Untargeted metabolite profile of fasting blood plasma from 70-year-old Swedish men

Fasting EDTA plasma was collected from men aged about 70 who belong to a long-running population cohort in Uppsala, Sweden. The cohort was first examined at age 50 and was then followed with repeated health examinations. Metabolites were extracted with methanol, separated by reverse-phase liquid chromatography and detected by positive-mode electrospray mass spectrometry. Compounds were annotated against spectral libraries.

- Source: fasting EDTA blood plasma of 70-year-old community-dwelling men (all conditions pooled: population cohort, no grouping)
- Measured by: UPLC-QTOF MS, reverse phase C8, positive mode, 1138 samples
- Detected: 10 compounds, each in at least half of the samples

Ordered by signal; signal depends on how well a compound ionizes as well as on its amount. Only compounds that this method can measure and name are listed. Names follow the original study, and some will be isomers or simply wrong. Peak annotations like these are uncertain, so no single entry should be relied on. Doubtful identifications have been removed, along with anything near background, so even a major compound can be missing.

| rank | metabolite |
| --- | --- |
| 1 | PC 16:0_22:6 |
| 2 | PC 34:3 or PE 37:3 |
| 3 | PC 38:7 |
| 4 | SM 41:2 |
| 5 | Glycodeoxycholic acid |
| 6 | alpha-Tocopherol |
| 7 | CAR 16:0 |
| 8 | gamma-Glu-Leu |
| 9 | Propranolol |
| 10 | Dodecanedioic acid |

Phospholipids lead the list, with a docosahexaenoic acid-containing phosphatidylcholine well ahead of everything else, followed by other phosphatidylcholines and a sphingomyelin. Glycodeoxycholic acid is a glycine-conjugated secondary bile acid that depends on gut bacteria, and propranolol is a beta-blocker that comes from medication taken by some of the men. Signal in positive-mode electrospray depends on how readily each compound ionizes, so the order across different compound classes is only a rough guide to relative amounts.